**Hydroxykynurenine**

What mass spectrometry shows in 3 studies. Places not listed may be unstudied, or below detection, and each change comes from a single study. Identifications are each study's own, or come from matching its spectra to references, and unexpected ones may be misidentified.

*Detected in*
brain (Apis mellifera) | 1 study
abdomen (Apis mellifera) | 1 study
brain (Bombus terrestris) | 1 study